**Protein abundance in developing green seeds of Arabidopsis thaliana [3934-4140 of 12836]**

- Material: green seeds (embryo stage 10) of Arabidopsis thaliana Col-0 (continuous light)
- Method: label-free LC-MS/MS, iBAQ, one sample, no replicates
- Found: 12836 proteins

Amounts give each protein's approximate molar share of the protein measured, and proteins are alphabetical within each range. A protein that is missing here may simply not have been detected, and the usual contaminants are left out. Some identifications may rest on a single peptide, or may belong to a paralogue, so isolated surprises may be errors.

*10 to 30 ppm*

| Gene | Protein |
| --- | --- |
| ABC1K7 | Protein ACTIVITY OF BC1 COMPLEX KINASE 7, chloroplastic |
| ABCB2 | ABC transporter B family member 2 |
| AERO2 | Endoplasmic reticulum oxidoreductin-2 |
| AHL10 | AT-hook motif nuclear-localized protein 10 |
| AHL9 | AT-hook motif nuclear-localized protein 9 |
| AMC1 | Metacaspase-1 |
| ARC6 | Protein ACCUMULATION AND REPLICATION OF CHLOROPLASTS 6, chloroplastic |
| ASG2 | Protein ALTERED SEED GERMINATION 2 |
| ASIL1 | Trihelix transcription factor ASIL1 |
| ASNAP2 | Alpha-soluble NSF attachment protein 2 |
| At1g01080 | RNA-binding (RRM/RBD/RNP motifs) family protein |
| At1g09740 | (thale cress) hypothetical protein |
| At1g16640 | B3 domain-containing protein At1g16640 |
| At1g16860 | Uncharacterized membrane protein At1g16860 |
| At1g19110 | Inter-alpha-trypsin inhibitor heavy chain-like protein |
| At1g22800 | Putative methyltransferase At1g22800, mitochondrial |
| At1g33780 | Electron transporter, putative (DUF179) |
| At1g51035 | Uncharacterized protein |
| At1g51560 | CREG-like beta-barrel domain-containing protein |
| At1g52330 | Expressed protein |
| At1g55360 | Uncharacterized protein At1g55360 |
| AT1G56050 |  |
| At1g60970 | Coatomer subunit zeta-1 |
| At1g64390 | Endoglucanase 6 |
| At1g65010 | Putative WEB family protein At1g65010, chloroplastic |
| At1g68070 | RING-type E3 ubiquitin transferase |
| At1g72340 | Translation initiation factor eIF2B subunit alpha |
| At1g74300 | Alpha/beta-Hydrolases superfamily protein |
| At1g77060 | Carboxyvinyl-carboxyphosphonate phosphorylmutase, chloroplastic |
| At1g77540 | Acetyltransferase At1g77540 |
| At1g80160 | GLYI7 |
| AT2G17930 |  |
| At2g21960 | Expressed protein |
| At2g25270 | Uncharacterized protein At2g25270 |
| At2g32170 | Uncharacterized protein At2g32170 |
| At2g37690 | phosphoribosylaminoimidazole carboxylase |
| At2g44525 | NADH dehydrogenase [ubiquinone] 1 alpha subcomplex assembly factor 3 |
| At2g44550 | Endoglucanase 13 |
| At2g44730 | Alcohol dehydrogenase transcription factor Myb/SANT-like family protein |
| At3g03320 | ASCH domain-containing protein |
| At3g07010 | Probable pectate lyase 8 |
| At3g08620 | KH domain-containing protein At3g08620 |
| At3g12345 | (thale cress) hypothetical protein |
| At3g21215 | RRM domain-containing protein |
| At3g28670 | At3g28670 |
| At3g32930 | 6,7-dimethyl-8-ribityllumazine synthase |
| At3g47000 | Glycosyl hydrolase family protein |
| At3g49601 | Pre-mRNA-splicing factor |
| At3g56410 | Uncharacterized protein |
| At3g56820 | AT3g56820/T8M16_150 |
| At3g59470 | (thale cress) hypothetical protein |
| At4g01290 | Uncharacterized protein At4g01290 |
| At4g02530 | Thylakoid lumenal 16.5 kDa protein, chloroplastic |
| AT4G10060 |  |
| At4g10300 | (S)-ureidoglycine aminohydrolase cupin domain-containing protein |
| At4g21105 | Cytochrome-c oxidase/ electron carrier |
| At4g25680 | PPPDE domain-containing protein |
| At4g31360 | Uncharacterized protein AT4g31360 |
| At4g32870 | At4g32870 |
| At4g32930 | Uncharacterized protein |
| At4g33480 | At4g33480 |
| At4g33760 | Aspartate--tRNA ligase, chloroplastic/mitochondrial |
| At4g34150 | At4g34150 |
| At4g35560 | Uncharacterized protein At4g35560 |
| At5g02740 | Uncharacterized protein At5g02740 |
| At5g05210 | AT5g05210/K2A11_8 |
| At5g11890 | EMB3135 |
| AT5G16280 |  |
| At5g24760 | Alcohol dehydrogenase-like 6 |
| At5g27670 | Probable histone H2A.5 |
| At5g38520 | AB hydrolase-1 domain-containing protein |
| At5g47190 | Large ribosomal subunit protein bL19cy |
| At5g56900 | Zinc finger CCCH domain-containing protein 64 |
| AT5G57860 |  |
| At5g58005 | Cytochrome c oxidase, subunit Vib family protein |
| At5g58730 | Inositol 3-kinase |
| At5g65250 | Transmembrane protein |
| At5g65840 | Thioredoxin superfamily protein |
| At5g66330 | Leucine-rich repeat (LRR) family protein |
| AXL1 | NEDD8-activating enzyme E1 regulatory subunit AXL |
| AXS1 | UDP-D-apiose/UDP-D-xylose synthase 1 |
| BAG3 | BAG family molecular chaperone regulator 3 |
| BAM2 | Beta-amylase 2, chloroplastic |
| BGLU46 | Beta-glucosidase 46 |
| BIG | Auxin transport protein BIG |
| CBP20 | Nuclear cap-binding protein subunit 2 |
| CBSDUF3 | DUF21 domain-containing protein At2g14520 |
| CCZ1A | Vacuolar fusion protein CCZ1 homolog A |
| CDC48E | Cell division control protein 48 homolog E |
| CESA3 | Cellulose synthase A catalytic subunit 3 [UDP-forming] |
| CHL | Chloroplastic lipocalin |
| CID9 | Polyadenylate-binding protein-interacting protein 9 |
| CJD1 | Protein CHLOROPLAST J-LIKE DOMAIN 1, chloroplastic |
| CLPS3 | Protein CLP1 homolog |
| COR47 | Dehydrin COR47 |
| COX1 | Cytochrome c oxidase subunit 1 |
| CPK21 | Calcium-dependent protein kinase 21 |
| CSN2 | COP9 signalosome complex subunit 2 |
| CYP26-2 | Peptidyl-prolyl cis-trans isomerase CYP26-2, chloroplastic |
| DAD1 | Dolichyl-diphosphooligosaccharide--protein glycosyltransferase subunit DAD1 |
| DAPB2 | 4-hydroxy-tetrahydrodipicolinate reductase 2, chloroplastic |
| DIT1 | Dicarboxylate transporter 1, chloroplastic |
| DMP4 | Protein DMP4 |
| DUF1 | DUF724 domain-containing protein 1 |
| EIF4B3 | Eukaryotic translation initiation factor 4B3 |
| EIN2 | Ethylene-insensitive protein 2 |
| ELF9 |  |
| EXPA21 | Expansin-A21 |
| FKBP17-2 | Peptidyl-prolyl cis-trans isomerase FKBP17-2, chloroplastic |
| FLZ6 | FCS-Like Zinc finger 6 |
| FXG1 | Alpha-L-fucosidase 3 |
| GAT1 | Thioredoxin M3, chloroplastic |
| GAUT9 | Probable galacturonosyltransferase 9 |
| GCS1 | Mannosyl-oligosaccharide glucosidase GCS1 |
| GGCT2;3 | Gamma-glutamylcyclotransferase 2-3 |
| GGR | Heterodimeric geranylgeranyl pyrophosphate synthase small subunit, chloroplastic |
| GLO2 | Glycolate oxidase 2 |
| GLO5 | Glycolate oxidase 3 |
| gpmA2 | 2,3-bisphosphoglycerate-dependent phosphoglycerate mutase 2 |
| GPP1 | (DL)-glycerol-3-phosphatase 1, mitochondrial |
| GRF8 | 14-3-3-like protein G-BOX factor 14 kappa |
| GSO2 | LRR receptor-like serine/threonine-protein kinase GSO2 |
| GSTF12 | Glutathione S-transferase F12 |
| HDT4 | Histone deacetylase HDT4 |
| HISN6A |  |
| HSD6 | 11-beta-hydroxysteroid dehydrogenase-like 6 |
| HTH | Protein HOTHEAD |
| IF3-4 | Translation initiation factor IF3-4, chloroplastic |
| IPK1 | Inositol-pentakisphosphate 2-kinase |
| IPP1 | Isopentenyl-diphosphate Delta-isomerase I, chloroplastic |
| IPUT1 | Inositol phosphorylceramide glucuronosyltransferase 1 |
| ISA1 | Isoamylase 1, chloroplastic |
| ISCA | Iron-sulfur assembly protein IscA, chloroplastic |
| JAL20 | Jacalin-related lectin 20 |
| KMS1 | Vacuole membrane protein KMS1 |
| LCR35 | Putative defensin-like protein 154 |
| LCR39 | Putative defensin-like protein 185 |
| LCR41 | Putative defensin-like protein 188 |
| LCR45 | Defensin-like protein 75 |
| LCY1 | Lycopene beta cyclase, chloroplastic |
| LECRK64 | Lectin-domain containing receptor kinase VI.4 |
| LWD1 | WD repeat-containing protein LWD1 |
| MES8 | Methylesterase 8 |
| MNS2 | Mannosyl-oligosaccharide 1,2-alpha-mannosidase MNS2 |
| MSRA1 | Peptide methionine sulfoxide reductase A1 |
| MSRA5 | Peptide methionine sulfoxide reductase A5 |
| NAC052 | NAC domain containing protein 52 |
| ndhS | NAD(P)H-quinone oxidoreductase subunit S, chloroplastic |
| NDT2 | Nicotinamide adenine dinucleotide transporter 2, mitochondrial |
| NFD2 | Protein NUCLEAR FUSION DEFECTIVE 2 |
| NMT1 | Phosphoethanolamine N-methyltransferase 1 |
| NOP5-1 | Probable nucleolar protein 5-1 |
| NRP2 | NAP1-related protein 2 |
| NRPE5A | DNA-directed RNA polymerase V subunit 5A |
| NUDT2 | Nudix hydrolase 2 |
| NUDT26 | Nudix hydrolase 26, chloroplastic |
| OVA2 | Isoleucine--tRNA ligase, chloroplastic/mitochondrial |
| PA200 | Proteasome activator subunit 4 |
| PAH1 | Phosphatidate phosphatase PAH1 |
| PAT1 | Anthranilate phosphoribosyltransferase, chloroplastic |
| PCK2 | Phosphoenolpyruvate carboxykinase (ATP) 2 |
| PERK1 | Proline-rich receptor-like protein kinase PERK1 |
| PFD6 | Prefoldin subunit 6 |
| PFK4 | ATP-dependent 6-phosphofructokinase 4, chloroplastic |
| PGL5 | Probable 6-phosphogluconolactonase 5 |
| PH1 | Pleckstrin homology domain-containing protein 1 |
| PNP1 | Polyribonucleotide nucleotidyltransferase 1, chloroplastic |
| PRMT13 | Probable histone-arginine methyltransferase 1.3 |
| PRP38 | Pre-mRNA-splicing factor 38 |
| PRP40A | Pre-mRNA-processing protein 40A |
| PRS1 | Ribose-phosphate pyrophosphokinase 1, chloroplastic |
| PTI11 | PTI1-like tyrosine-protein kinase 1 |
| PUR3 | Phosphoribosylglycinamide formyltransferase, chloroplastic |
| PYRB | Aspartate carbamoyltransferase, chloroplastic |
| RAF24 | RAF-like serine/threonine-protein kinase 24 |
| RFC2 | Replication factor C subunit 2 |
| RPL29 | Large ribosomal subunit protein uL29c |
| RPL35AC | Large ribosomal subunit protein eL33y |
| RPL7A | Large ribosomal subunit protein uL30z |
| RPP3A | Large ribosomal subunit protein P3z |
| RPS9M | Small ribosomal subunit protein uS9m |
| SAD2 | Importin beta-like SAD2 |
| SAE2 | SUMO-activating enzyme subunit 2 |
| SCI1 | Style cell-cycle inhibitor 1 |
| SCPL50 | Serine carboxypeptidase-like 50 |
| SEC15B | Exocyst complex component SEC15B |
| SEH1 | Protein SEH1 |
| SNX2B | Sorting nexin 2B |
| SOQ1 | Protein SUPPRESSOR OF QUENCHING 1, chloroplastic |
| SRT2 | NAD-dependent protein deacylase SRT2 |
| TAF15B | Transcription initiation factor TFIID subunit 15b |
| TBL37 | Protein trichome birefringence-like 37 |
| TGD1 | Protein TRIGALACTOSYLDIACYLGLYCEROL 1, chloroplastic |
| THY-1 | Bifunctional dihydrofolate reductase-thymidylate synthase 1 |
| TIC21 | Protein TIC 21, chloroplastic |
| TIM22-2 | Chloroplastic import inner membrane translocase subunit TIM22-2 |
| TL20.3 | Thylakoid lumenal protein TL20.3, chloroplastic |
| TPK1 | Thiamine pyrophosphokinase 1 |
| TRM82 |  |
| UGT71B8 | UDP-glycosyltransferase 71B8 |
| VHA-D | V-type proton ATPase subunit D |
| VHA-F | V-type proton ATPase subunit F |
| VIT1 | Vacuolar iron transporter 1 |
| WDR5A | COMPASS-like H3K4 histone methylase component WDR5A |
| XCT | Protein XAP5 CIRCADIAN TIMEKEEPER |
| XRN3 | 5'-3' exoribonuclease 3 |
| XXT5 | Probable xyloglucan 6-xylosyltransferase 5 |